# Metabolites detected in mouse serum by positive-mode reverse-phase LC-MS

Serum came from C57 mice that were mock-infected or infected with Japanese encephalitis virus. The mice had received either antibiotics to deplete the gut microbiota or a faecal microbiota transplant. The names below were reported across all serum samples together, without amounts.

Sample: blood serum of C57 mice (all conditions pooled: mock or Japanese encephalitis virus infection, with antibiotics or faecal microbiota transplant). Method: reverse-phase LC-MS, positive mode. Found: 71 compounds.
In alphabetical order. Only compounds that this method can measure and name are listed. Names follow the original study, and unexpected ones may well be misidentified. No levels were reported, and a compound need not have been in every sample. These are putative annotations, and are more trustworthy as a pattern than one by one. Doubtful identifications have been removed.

1-Methylhistamine; 5'-Methylthioadenosine; 5-Hydroxyindoleacetic acid; 5-Hydroxytryptophan; Arginine; Biliverdin; Biotin; CAR 10:0; CAR 12:0; CAR 14:0; CAR 14:1; CAR 14:2; CAR 16:0; CAR 16:1; CAR 18:2.
CAR 2:0; CAR 3:0; CAR 4:0; CAR 5:0; CAR 6:0; CAR 8:0; Carnitine; Cholic acid; Choline; Corticosterone; Creatine; Creatinine; Daidzein; Glu-Ile; Glu-Tyr.
Glu-Val; Gly-Phe; Glycerol 3-phosphate; Glycerophosphocholine; Hexanoylglycine; Histidine; Hypoxanthine; Isocitric acid; Isoleucine; Kynurenine; Leu-Tyr; LPC 14:0; LPC 15:0; LPC 16:0; LPC 16:1.
LPC 18:3; LPC 20:3; LPC 20:4; LPC 20:5; LPC 22:5; LPC 22:6; LPE 16:0; LPE 18:2; Lysine; N1-Acetylspermidine; Ornithine; Pantothenic acid; PC 16:0_18:3; PC 18:1_18:2; Phenylacetylglycine.
Proline; S1P; SDMA; Serotonin; Sphinganine; Thiamine; Trimethylamine N-oxide; Tryptophan; Tyrosine; Uric acid; Xanthine.

A long series of acylcarnitines, from acetylcarnitine to C18 species, is listed, along with many lysophosphatidylcholines. Trimethylamine N-oxide, which depends on gut bacteria converting dietary choline, and the stress hormone corticosterone also appear. Serotonin and kynurenine represent the two main host branches of tryptophan metabolism.